Quinolinic acid

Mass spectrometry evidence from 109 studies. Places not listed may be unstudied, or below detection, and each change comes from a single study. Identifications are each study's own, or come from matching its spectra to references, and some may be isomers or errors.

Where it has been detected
* blood plasma (Homo sapiens) — 20 studies
* blood serum (Mus musculus) — 9 studies
* feces (Homo sapiens) — 8 studies
* urine (Homo sapiens) — 8 studies
* blood (Homo sapiens) — 7 studies
* blood serum (Homo sapiens) — 7 studies
* red blood cells (Homo sapiens) — 3 studies
* blood plasma (Mus musculus) — 3 studies
* liver (Mus musculus) — 3 studies
* cecal contents (Gallus gallus) — 2 studies
* breast milk (Homo sapiens) — 2 studies
* cecal contents (Mus musculus) — 2 studies
* feces (Mus musculus) — 2 studies
* cecal content (Rattus norvegicus) — 2 studies
* leaf (Amaranthus caudatus) — 1 study
* leaf (Amaranthus cruentus) — 1 study
* leaf (Amaranthus hypochondriacus) — 1 study
* cell suspension culture (Arabidopsis thaliana) — 1 study
* blood serum (Bos grunniens) — 1 study
* mesophyll cells (Brassica napus) — 1 study
* feces (Capra hircus) — 1 study
* intestinal contents (Cyprinus carpio) — 1 study
* feces (Felis catus) — 1 study
* HCCLM3 cells (Homo sapiens) — 1 study
* colostrum (Homo sapiens) — 1 study
* cerebrospinal fluid (Homo sapiens) — 1 study
* monocytes (Homo sapiens) — 1 study
* CD14+ monocytes (Homo sapiens) — 1 study
* bronchial epithelial lining fluid (Homo sapiens) — 1 study
* sputum (Homo sapiens) — 1 study
* Ramos cells (Homo sapiens) — 1 study
* skin (Homo sapiens) — 1 study
* patient-derived xenograft tumor (Homo sapiens with Mus musculus) — 1 study
* meconium (Homo sapiens) — 1 study
* leukocytes (Homo sapiens) — 1 study
* SCC13 cells (Homo sapiens) — 1 study
* ascending aorta (Homo sapiens) — 1 study
* THP-1 cells (Homo sapiens) — 1 study
* pancreas (Homo sapiens) — 1 study
* Panc 10.05 cells (Homo sapiens) — 1 study
* colon (Macaca fascicularis) — 1 study
* brain (Mus musculus) — 1 study
* skin (Mus musculus) — 1 study
* blood (Mus musculus) — 1 study
* hepatocellular carcinoma (Mus musculus) — 1 study
* medial prefrontal cortex (Mus musculus) — 1 study
* lung (Mus musculus) — 1 study
* J2 macrophages (Mus musculus) — 1 study
* J2 macrophages (Mus musculus with Cowpox virus) — 1 study
* urine (Mus musculus) — 1 study
* placenta (Mus musculus) — 1 study
* fetal serum (Mus musculus) — 1 study
* leaf (Nicotiana tabacum) — 1 study
* flower (Oldenlandia corymbosa) — 1 study
* fruit (Oldenlandia corymbosa) — 1 study
* leaf (Oldenlandia corymbosa) — 1 study
* root (Oldenlandia corymbosa) — 1 study
* stem (Oldenlandia corymbosa) — 1 study
* flower (Oldenlandia diffusa) — 1 study
* fruit (Oldenlandia diffusa) — 1 study
* leaf (Oldenlandia diffusa) — 1 study
* root (Oldenlandia diffusa) — 1 study
* stem (Oldenlandia diffusa) — 1 study
* feces (Panthera tigris altaica) — 1 study
* cultured cells (Prochlorococcus marinus) — 1 study
* blood serum (Rattus norvegicus) — 1 study
* feces (Rattus norvegicus) — 1 study
* urine (Rattus norvegicus) — 1 study
* cultured cells (Saccharomyces cerevisiae) — 1 study
* cultured cells (Salmonella enterica) — 1 study
* blood serum (Sus scrofa) — 1 study
* heart (Sus scrofa) — 1 study
* cultured cells (Synechococcus sp.) — 1 study
* feces (Taeniopygia guttata) — 1 study
* leaf (Vitis vinifera) — 1 study
* leaf (Zea mays) — 1 study

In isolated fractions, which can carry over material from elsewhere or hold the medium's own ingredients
* urine, extracellular vesicles (Homo sapiens) — 1 study
* red blood cells, erythrocytes (Homo sapiens) — 1 study
* synthetic bacterial community culture, culture medium (microbial community) — 1 study

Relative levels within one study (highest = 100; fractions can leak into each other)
* Homo sapiens: blood plasma 100, blood 54, red blood cells 35

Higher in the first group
* transplant recipients without GVHD (day 90) vs healthy sibling donors, in human EDTA blood plasma from adults in HLA-identical sibling stem cell transplant pairs: 2x (n=30)
* transplant recipients at acute GVHD onset vs healthy sibling donors, in human EDTA blood plasma from adults in HLA-identical sibling stem cell transplant pairs: 3x (n=26)
* primary tolerant transplant recipients vs their healthy sibling donors, in blood plasma of adults: 1.9x (n=18)
* high-fat diet vs standard diet, wild type, in blood serum of adult male C57BL/6J mice: 2.6x (n=4)
* calorie restriction in two meals (fasted overnight) vs ad libitum feeding (not fasted), in blood serum of 87-week-old female C57BL/6J mice: 2.3x (n=8)
* cultivar Emerald Tassels vs Coral Fountain, in leaves of 2-month-old greenhouse-grown Amaranthus caudatus plants: 3.5x (n=3)
* cigarette smoke vs filtered air, 3 months, in lung of female ApoE-/- mice: 2x (n=9)
* cigarette smoke vs filtered air, 6 months, in lung of female ApoE-/- mice: 3x (n=9)
* PDAC tumor vs non-tumor pancreatic tissue, in pancreatic tissue from patients with pancreatic ductal adenocarcinoma: 1.8x (n=33)
* Hi-MYC vs wild type, both on control diet, in dorsolateral prostate lobes of 24-week-old FVB mice: quantified only in Hi-MYC control diet (n=6)
* Hi-MYC vs wild type, both on high-fat diet, in dorsolateral prostate lobes of 24-week-old FVB mice: quantified only in Hi-MYC high-fat diet (n=6)
* acute wound edge day 1 vs unwounded skin, in skin biopsies from the lower leg of older human adults: 2x (n=13)
* acute wound edge day 7 vs unwounded skin, in skin biopsies from the lower leg of older human adults: 8.7x (n=13)
* acute wound edge day 7 vs day 1, in skin biopsies from the lower leg of older human adults: 3.2x (n=13)
* chronic venous ulcer edge vs unwounded skin, in skin biopsies from the lower leg of older human adults: 82x (n=9)
* TCDD 10 µg/kg vs sesame oil vehicle (every 4 days, day 26), in urine of female C57BL/6 mice: 1.6x (n=5)
* TCDD 30 µg/kg vs sesame oil vehicle (every 4 days, day 26), in urine of female C57BL/6 mice: 1.9x (n=4)

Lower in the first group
* day 21 vs day 10 of experimental autoimmune myocarditis, vehicle-treated, in blood plasma of male BALB/c mice with experimental autoimmune myocarditis: 1.6x (n=6)
* cowpox virus infection (MOI 0.5, 24 h) vs uninfected, in immortalized mouse J2 macrophages: 4.1x (n=6)
* esca chlorotic leaves vs healthy vines, in leaves of field-grown Vitis vinifera 'Malvasia Fina' vines: 1.5x (n=6)
* postnatal day 56 vs postnatal day 21, vehicle-treated, in liver of C57BL/6 mice: 2.5x (n=6)

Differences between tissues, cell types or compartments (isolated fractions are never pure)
* fruit vs flower, in Oldenlandia diffusa: 1.6x higher (n=6)
* leaf vs root, in Oldenlandia corymbosa: 5.5x higher (n=6)
* red blood cells vs plasma, in Homo sapiens: 1.9x lower (n=3)
* red blood cell fraction vs plasma, in Homo sapiens: 2.6x lower (n=4)
* stem vs root, in Oldenlandia corymbosa: 2.3x higher (n=6)
* stem vs root, in Oldenlandia diffusa: 2.6x lower (n=6)